Title: 12-Hydroxyjasmonic acid glucoside

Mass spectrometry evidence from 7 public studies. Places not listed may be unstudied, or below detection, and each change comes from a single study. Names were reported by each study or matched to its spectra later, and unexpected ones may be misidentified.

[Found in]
• leaf (Arabidopsis thaliana)	1 study
• leaf (Arabidopsis thaliana with Pseudomonas syringae)	1 study
• leaf (Avena sativa)	1 study
• leaf (Camellia sinensis)	1 study
• leaf (Ginkgo biloba)	1 study
• root (Nicotiana tabacum)	1 study
• leaf (Nicotiana tabacum)	1 study
• shoot (Solanum tuberosum)	1 study